# Dissolved metabolites in seawater after 8-hour incubation with the brain coral Pseudodiploria strigosa (targeted LC-MS/MS, negative mode)

Pseudodiploria strigosa, the symmetrical brain coral, is a massive reef-building stony coral of the Caribbean. In this experiment, colonies were incubated individually for 8 h in lit tanks of 0.2 µm-filtered offshore seawater. The dissolved metabolites in the refiltered water were concentrated by PPL solid-phase extraction and quantified against standards. The measured pool combines coral exudates with the seawater's dissolved background.

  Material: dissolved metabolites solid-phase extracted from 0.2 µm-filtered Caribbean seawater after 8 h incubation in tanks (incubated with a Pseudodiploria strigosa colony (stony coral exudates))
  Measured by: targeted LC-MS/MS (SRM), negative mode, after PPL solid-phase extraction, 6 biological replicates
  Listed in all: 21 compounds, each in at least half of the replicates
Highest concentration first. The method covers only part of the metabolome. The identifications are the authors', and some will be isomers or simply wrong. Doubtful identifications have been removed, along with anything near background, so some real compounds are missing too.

rank	metabolite	found_in
1	3-Methyl-2-oxobutanoic acid	5/6
2	Malic acid	6/6
3	2,3-Dihydroxypropane-1-sulfonic acid	6/6
4	2-Oxoglutaric acid	5/6
5	3-Methyl-2-oxovaleric acid	3/6
6	Succinic acid	6/6
7	Citric acid	5/6
8	Glucose 6-phosphate	3/6
9	4-Hydroxybenzoic acid	6/6
10	Thymidine	4/6
11	Deoxyuridine	5/6
12	Glycerol 3-phosphate	6/6
13	Dihydroxyacetone phosphate	3/6
14	Glutamic acid	3/6
15	Pantothenic acid	6/6
16	Xanthosine	5/6
17	Inosine	6/6
18	Glucosamine 6-phosphate	3/6
19	2,3-Dihydroxybenzoic acid	3/6
20	3-Mercaptopropionic acid	3/6
21	Isethionic acid	3/6

The valine and isoleucine keto acids, 3-methyl-2-oxobutanoate and 3-methyl-2-oxovalerate, both rank high, together with the TCA-cycle acids. The sulfonate 2,3-dihydroxypropane-1-sulfonate is third. Thymidine and deoxyuridine are the most prominent nucleosides.